== Small molecules in untreated mouse small intestinal epithelial (MSIE) cells, reverse-phase negative-mode LC-MS ==

Immortalized mouse small intestinal epithelial (MSIE) cells were grown in RPMI 1640 with insulin-transferrin-selenium and 5% fetal bovine serum. The cell pellets were extracted with methanol and profiled by untargeted LC-MS/MS. The reverse-phase negative-ion method mainly captures free fatty acids, monoacylglycerols, lysophospholipids, nucleosides and organic acids.

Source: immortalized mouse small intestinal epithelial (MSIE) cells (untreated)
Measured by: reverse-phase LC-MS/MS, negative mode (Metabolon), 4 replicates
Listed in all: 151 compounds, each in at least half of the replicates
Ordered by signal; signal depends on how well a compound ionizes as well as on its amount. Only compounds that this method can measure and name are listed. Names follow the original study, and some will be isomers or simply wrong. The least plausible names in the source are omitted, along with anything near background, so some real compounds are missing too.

Rank	Compound	Detected in
1	Palmitic acid	4/4
2	Oleic acid or Vaccenic acid	4/4
3	Stearic acid	4/4
4	Palmitoleic acid	4/4
5	Linoleic acid	4/4
6	Arachidonic acid	4/4
7	FA 20:1	4/4
8	MG 16:0	4/4
9	Myristic acid	4/4
10	Mead acid	4/4
11	FA 20:3	4/4
12	FA 20:2	4/4
13	Uridine	4/4
14	FA 22:1	4/4
15	MG 18:1	4/4
16	Heptadecanoic acid	4/4
17	LPI 18:0	4/4
18	Arachidic acid	4/4
19	Pentadecanoic acid	4/4
20	FA 18:3	4/4
21	FA 22:3 (tentative)	4/4
22	6-keto-Prostaglandin F1alpha	4/4
23	LPI 20:4 (tentative)	4/4
24	Inosine	4/4
25	Malic acid	4/4
26	FA 17:1	4/4
27	13-HODE or 9-HODE	4/4
28	FA 19:1	4/4
29	3-Phosphoglyceric acid	4/4
30	FA 22:2	4/4
31	FA 22:4	4/4
32	Glycerol	4/4
33	LPE 20:4 (tentative)	4/4
34	LPI 18:1	4/4
35	Pantothenic acid	4/4
36	UMP	4/4
37	FA 22:5	4/4
38	LPC 18:1 (tentative)	4/4
39	UDP-glucuronic acid	4/4
40	LPC 16:0 (tentative)	4/4
41	Phosphoenolpyruvic acid	4/4
42	EPA	4/4
43	LPE 18:1 (tentative)	4/4
44	LPS 18:0 (tentative)	4/4
45	Hypoxanthine	4/4
46	Thymidine	4/4
47	Histidine	4/4
48	Lauric acid	4/4
49	N-Acetylmethionine	4/4
50	3'-UMP	4/4
51	Pyroglutamic acid	4/4
52	Guanosine	4/4
53	Docosahexaenoic acid	4/4
54	2-Hydroxypalmitic acid	4/4
55	Butyric acid or Isobutyric acid	4/4
56	LPE 20:3 (tentative)	4/4
57	LPI 16:0	4/4
58	MG 18:2	4/4
59	LPE 16:1 (tentative)	4/4
60	Nonadecanoic acid	4/4
61	LPS 18:1	4/4
62	3'-AMP	4/4
63	MG 20:3	4/4
64	Sulfate (tentative)	4/4
65	LPC 20:4 (tentative)	4/4
66	Citric acid	4/4
67	LPI 18:2 (tentative)	4/4
68	3'-GMP	4/4
69	LPE 18:0 (tentative)	4/4
70	LPG 18:1 (tentative)	4/4
71	2-Hydroxystearic acid	4/4
72	UDP	4/4
73	Adenosine 2'-phosphate	4/4
74	Xanthosine	4/4
75	dAMP 3'	4/4
76	Xanthosine 5'-monophosphate	4/4
77	Coenzyme A	4/4
78	Thymidine 3'-monophosphate	4/4
79	N-Acetylalanine	4/4
80	2-Methylcitric acid or Homocitric acid	4/4
81	MG 20:3 (tentative)	4/4
82	Taurine	4/4
83	N-Acetylthreonine	4/4
84	Deoxyuridine	4/4
85	Dephospho-CoA	4/4
86	LPI 18:0 (tentative)	4/4
87	Pseudouridine	4/4
88	LPI 18:1 (tentative)	4/4
89	Sedoheptulose 7-phosphate	4/4
90	LPG 18:0	4/4
91	Nicotinic acid	4/4
92	LPC 20:3 (tentative)	4/4
93	S-Adenosylhomocysteine	4/4
94	Isovaleric acid	4/4
95	dAMP	4/4
96	LPC 16:1 (tentative)	4/4
97	dTMP	4/4
98	MG 14:0	3/4
99	Hexose diphosphate	4/4
100	Stearidonic acid	4/4
101	Pantetheine 4'-phosphate	4/4
102	LPE 17:0 (tentative)	4/4
103	FA 14:2 (tentative)	4/4
104	MG 20:4	4/4
105	NAD+	4/4
106	dGMP	3/4
107	LPS 18:2 (tentative)	4/4
108	LPS 16:0 (tentative)	4/4
109	Inositol trisphosphate	4/4
110	LPS 18:1 (tentative)	4/4
111	FAD	4/4
112	4-Hydroxyphenyllactic acid	4/4
113	Azelaic acid	4/4
114	LPC 18:0 (tentative)	3/4
115	LPG 18:2 (tentative)	4/4
116	Deoxyinosine	4/4
117	2'-O-Methyluridine	4/4
118	Aconitic acid	4/4
119	Dihydrouridine	4/4
120	Inositol tetrakisphosphate	4/4
121	2-Hydroxybehenic acid	4/4
122	Deoxyguanosine	4/4
123	S-(1,2-Dicarboxyethyl)glutathione	4/4
124	Erythrose	4/4
125	Benzoic acid	4/4
126	N-Formylmethionine	4/4
127	Thymine	4/4
128	MG 20:2 (tentative)	2/4
129	Uridylylcytidine (tentative)	4/4
130	Pyridoxal 5'-phosphate	4/4
131	Tyr-Gly	4/4
132	5-Methyluridine	4/4
133	Adenylyl(3'-5')cytidine	4/4
134	FMN	4/4
135	N6-Acetyllysine	4/4
136	LPE 22:6 (tentative)	2/4
137	Cytidylylcytidine (tentative)	3/4
138	N-Palmitoylglycine	3/4
139	Adenylyladenosine (tentative)	4/4
140	Cytidylyluridine (tentative)	4/4
141	Adenylyl-(3'-5')-uridine	4/4
142	Indolelactic acid	4/4
143	Uridylyl-(3'-5')-uridine	4/4
144	Guanylylcytidine	4/4
145	N-Acetylvaline	2/4
146	Riboflavin	4/4
147	N-Acetylisoleucine	2/4
148	N-Acetylphenylalanine	2/4
149	Octadecanedioic acid	2/4
150	N-Acetylleucine	2/4
151	Inositol pentakisphosphate	2/4

Palmitic, oleic/vaccenic and stearic acids give by far the strongest signals, followed by other long-chain fatty acids and monoacylglycerols. Mead acid (20:3n9) gives a signal comparable to arachidonic acid. Cells synthesize mead acid from oleate when essential fatty acids are scarce.